Xylem sap metabolites of Populus × canescens at high versus medium ammonium supply

Hybrid poplars (Populus tremula × P. alba, clone INRA 717-1B4) grown in the greenhouse on ammonium as their nitrogen source then received either 8.0 mM or 2.0 mM ammonium chloride for three weeks. Xylem sap, the stream carrying water and nutrients from roots to shoots, was collected over four hours from cut stumps by root pressure. Pipecolic acid is a lysine-derived precursor of N-hydroxypipecolic acid, which signals systemic acquired resistance.

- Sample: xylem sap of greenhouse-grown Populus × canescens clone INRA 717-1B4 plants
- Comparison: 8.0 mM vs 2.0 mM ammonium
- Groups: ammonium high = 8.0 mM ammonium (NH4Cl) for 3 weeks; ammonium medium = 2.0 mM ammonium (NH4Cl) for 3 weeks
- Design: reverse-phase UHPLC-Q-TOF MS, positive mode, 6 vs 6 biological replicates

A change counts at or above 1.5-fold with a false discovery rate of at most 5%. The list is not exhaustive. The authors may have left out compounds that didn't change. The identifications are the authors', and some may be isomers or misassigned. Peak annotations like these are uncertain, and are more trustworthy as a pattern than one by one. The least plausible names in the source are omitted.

Of 7 compounds tested, 5 were higher and 1 lower in “ammonium high” than in “ammonium medium”.

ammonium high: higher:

| metabolite | factor | same direction in | q |
| --- | --- | --- | --- |
| Ile-Ile | 4.4x | 6/6 | 3e-05 |
| Val-Phe | 4.1x | 6/6 | 3e-05 |
| Ile-Phe | 4.1x | 6/6 | 3e-05 |
| Pipecolic acid | 2.6x | 6/6 | 6e-05 |
| Ile-Val | 2.4x | 6/6 | 0.0008 |

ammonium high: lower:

| compound | factor | same direction in | q |
| --- | --- | --- | --- |
| Dihydroxybenzoic acid glucoside | 2.8x | 6/6 | 0.008 |

Pipecolic acid and several dipeptides built from isoleucine, valine and phenylalanine are more abundant in sap at the highest ammonium supply. A dihydroxybenzoic acid glucoside moves the other way, in line with the phenolic defence compounds falling as nitrogen supply rises.